**Brain metabolites in mice fed a high-fat diet versus a normal diet (negative ion mode)**

Mice were fed either a high-fat diet or a normal diet, and their whole brains were profiled by untargeted liquid chromatography–mass spectrometry in negative ion mode. High-fat feeding is known to shift the composition of the gut flora, which can alter bacterial metabolites such as deaminotyrosine that reach the circulation. The study asks how such diet-linked changes relate to chronic inflammatory pain.

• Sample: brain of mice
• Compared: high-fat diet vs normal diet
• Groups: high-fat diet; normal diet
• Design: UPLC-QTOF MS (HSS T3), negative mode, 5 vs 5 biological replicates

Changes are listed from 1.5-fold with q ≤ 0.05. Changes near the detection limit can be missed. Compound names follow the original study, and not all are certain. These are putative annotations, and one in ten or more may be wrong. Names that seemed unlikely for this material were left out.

Of 43 compounds compared, 3 were higher and 1 lower in “high-fat diet” than in “normal diet”.

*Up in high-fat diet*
Molecule	Fold
LPE 22:5	4.2x
Adenylosuccinic acid	1.7x
LPC O-16:0	1.6x

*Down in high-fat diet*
Name	Fold
PE 18:1_18:1	3.2x

Most of the differences involve phospholipids: LPE 22:5 is higher and PE 18:1_18:1 lower in high-fat-fed brains, with LPC O-16:0 also up. Because the two diets differ in fat content and fatty acid composition, shifts in phospholipid acyl chains may partly reflect dietary fatty acids rather than gut-flora effects. The purine intermediate adenylosuccinic acid is modestly higher as well.